== Fecal metabolites of DSS-colitis mice treated with Fu brick tea polysaccharides ==

Mice with colitis induced by dextran sulfate sodium (DSS) were treated with polysaccharides from Fu brick tea, a Chinese post-fermented dark tea. Their feces were compared with those of untreated DSS-colitis mice using untargeted liquid chromatography–mass spectrometry. Tea polysaccharides are not digested by the host and are fermented by colonic bacteria.

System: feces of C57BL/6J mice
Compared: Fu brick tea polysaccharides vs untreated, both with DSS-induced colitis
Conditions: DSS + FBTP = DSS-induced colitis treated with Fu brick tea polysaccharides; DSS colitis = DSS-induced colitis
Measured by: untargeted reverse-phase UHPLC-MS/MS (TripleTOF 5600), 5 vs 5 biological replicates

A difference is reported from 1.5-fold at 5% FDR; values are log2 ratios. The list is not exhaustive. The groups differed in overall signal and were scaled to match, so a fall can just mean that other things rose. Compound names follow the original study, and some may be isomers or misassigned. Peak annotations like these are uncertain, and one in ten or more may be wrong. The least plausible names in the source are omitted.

Of 89 compounds tested, 5 were higher and 8 lower in “DSS + FBTP” than in “DSS colitis”.

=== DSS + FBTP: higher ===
Name,Log2 ratio
Enterodiol,+2.3
Uridine,+1.6
Enterolactone,+1.5
Dihydroferulic acid,+1.4
LPC 18:2,+1.2

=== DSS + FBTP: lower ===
Compound,Log2 ratio
Carbamoylaspartic acid,-5.8
Dihydroorotic acid,-3.2
Malic acid,-1.8
Methylmalonic acid,-1.8
Succinic acid,-1.8
Orotic acid,-1.3
Gluconic acid,-1.3
Methionine sulfoxide,-1.3

The treated mice show more enterodiol, enterolactone and dihydroferulic acid, which are microbial products of plant lignans and ferulic acid. These may come from tea phenolics carried by the polysaccharide preparation, or from a change in the gut bacteria that convert plant compounds in the chow. The pyrimidine precursors carbamoylaspartic acid, dihydroorotic acid and orotic acid are lower with treatment, as are succinic, malic and methylmalonic acid.